# PC P-38:2

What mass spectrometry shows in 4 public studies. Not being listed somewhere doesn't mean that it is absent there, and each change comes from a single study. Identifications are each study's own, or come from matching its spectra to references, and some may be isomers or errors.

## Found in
  heart left ventricle (Homo sapiens) [1 study]
  blood plasma (Homo sapiens) [1 study]
  gastrocnemius muscle (Mus musculus) [1 study]
  heart (Mus musculus) [1 study]